**Phospholipid changes between larval and pupal Lysiphlebia japonica, negative-ion mode**

Lysiphlebia japonica is a parasitoid wasp that develops inside the cotton-melon aphid. Whole larvae dissected from aphids three days after oviposition were compared with pupae dissected from mummified aphids about five days later. The negative-ion run mainly covers phospholipid and lysophospholipid species, so this comparison tracks membrane-lipid remodelling during metamorphosis.

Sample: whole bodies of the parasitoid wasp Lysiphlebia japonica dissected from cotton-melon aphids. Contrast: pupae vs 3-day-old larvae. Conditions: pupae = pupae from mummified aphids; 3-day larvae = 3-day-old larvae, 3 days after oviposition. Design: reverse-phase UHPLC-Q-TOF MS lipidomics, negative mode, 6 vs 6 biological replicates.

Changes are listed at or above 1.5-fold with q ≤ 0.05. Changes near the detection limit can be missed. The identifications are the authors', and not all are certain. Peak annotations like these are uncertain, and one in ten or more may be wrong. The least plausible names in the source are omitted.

Of 22 compounds tested, 9 were higher and 2 lower in “pupae” than in “3-day larvae”.

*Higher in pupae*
molecule,fold_change
PI 16:0_18:2,8.8x
LPC 16:0,6.1x
LPC 18:0,3.8x
LPE 18:1,2.6x
PI 16:0_18:1,2.5x
LPE 16:0,2.2x
PI 18:0_18:2,2x
PC 16:0_18:2,1.9x
PC 16:0_18:1,1.8x

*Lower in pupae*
name,fold_change
PG 18:1_18:1,3x
PE 16:0_18:1,1.8x

Phosphatidylinositols and lysophosphatidylcholines rise most in pupae, with PI 16:0_18:2 up 8.8-fold and LPC 16:0 up 6.1-fold. PG 18:1_18:1 and PE 16:0_18:1 are lower in pupae. Since values are relative to each sample's total signal, the changes describe shifts in composition.